## Metabolites detected in mouse cecal contents by negative-mode LC-MS

Cecal contents were collected from control mice and from mice 24 or 96 hours after a blast-induced traumatic brain injury. They were extracted in methanol–water and profiled by untargeted reversed-phase liquid chromatography–mass spectrometry in negative ion mode. The cecum is where much of the gut microbiota ferments undigested food, so its contents mix host secretions, diet residues and bacterial products. This list combines the names reported across all groups, so it says nothing about differences between injured and uninjured animals.

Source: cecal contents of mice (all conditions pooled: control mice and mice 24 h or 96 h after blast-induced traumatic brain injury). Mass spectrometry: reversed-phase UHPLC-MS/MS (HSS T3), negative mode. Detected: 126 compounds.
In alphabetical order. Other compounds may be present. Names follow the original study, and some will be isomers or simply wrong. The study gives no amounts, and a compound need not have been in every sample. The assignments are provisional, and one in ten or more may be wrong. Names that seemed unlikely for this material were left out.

1,5-Anhydroglucitol; 2-Hydroxy-3-methylbutyric acid; 2-Hydroxyisocaproic acid; 2-Oxobutanoic acid; 2-Oxoglutaric acid; 3,4-Dihydroxyphenylacetic acid; 3-(3-Hydroxyphenyl)propanoic acid; 3-Aminoisobutyric acid; 3-Hydroxy-3-methylglutaric acid; 3-Hydroxyphenylacetic acid; 3-Methyl-2-oxovaleric acid; 4-Acetamidobutanoic acid; 4-Hydroxyproline; 4-Pyridoxic acid; 5-Aminopentanoic acid; 7-Methylguanine; 9,10-DiHOME; Acetylglycine; Adenine; Adenosine; Ala-Gly; Allantoin; alpha-Tocopherol; Arachidonic acid; Azelaic acid; Bilirubin; Biotin; Caprylic acid.
Chenodeoxycholic acid; Cholic acid; Citric acid; Citrulline; Cytidine; Deoxycholic acid; Deoxycytidine; Deoxyguanosine; Deoxyinosine; Deoxyuridine; Dihydrocaffeic acid; Equol; Ferulic acid; GABA; Galactose; Genistein; Glucuronic acid; Glutamic acid; Glutaric acid; Gly-Ile; Glyceric acid; Guanosine; Hippuric acid; Homovanillic acid; Hydrocinnamic acid; Hydroxyphenyllactic acid; Indole-3-acetic acid; Indole-3-carboxaldehyde.
Indole-3-carboxylic acid; Indole-3-propionic acid; Indoxyl sulfate; Inosine; Isobutyric acid; Isoleucine; Isolithocholic acid; Ketoleucine; Kynurenic acid; Lactic acid; Linoleic acid; Lithocholic acid; LPE 18:1; Lysine; Malic acid; Maltose; Mannose; myo-Inositol; Myristic acid; N-Acetylalanine; N-Acetylaspartic acid; N-Acetylglutamic acid; N-Acetylleucine; N-Acetylmuramic acid; N-Acetylneuraminic acid; N-Glycolylneuraminic acid; N6-Acetyllysine; Nicotinic acid.
Oleic acid; p-Cresol; Palmitoleic acid; Pantothenic acid; Pentadecanoic acid; Phe-Pro; Phenylacetic acid; Phenylalanine; Phenyllactic acid; Phenylpyruvic acid; Phosphate; Pro-Hyp; Proline; Pseudouridine; Pyridoxal; Pyridoxine; Pyroglutamic acid; Pyruvic acid; Quinic acid; Riboflavin; Ribose; Serine; Stachyose; Stearic acid; Succinic acid; Sucrose; Taurine; Taurocholic acid.
Tauroursodeoxycholic acid; Thymidine; Thymine; Tyrosine; Uracil; Uric acid; Uridine; Urocanic acid; Vaccenic acid; Valeric acid; Valine; Xanthine; Xanthosine; Xylose.

Many of the names are typical products of gut bacteria or of host processing of them: secondary bile acids such as deoxycholic and lithocholic acid, tryptophan-derived indoles including indole-3-propionic acid and indoxyl sulfate (which the liver makes from bacterial indole), phenolic acids, and equol, which bacteria make from the soy isoflavone daidzein. Others come straight from plant-based chow, such as genistein, stachyose, quinic acid and ferulic acid. Because the study reports no amounts, the list shows only what was detected and not how abundant each compound is.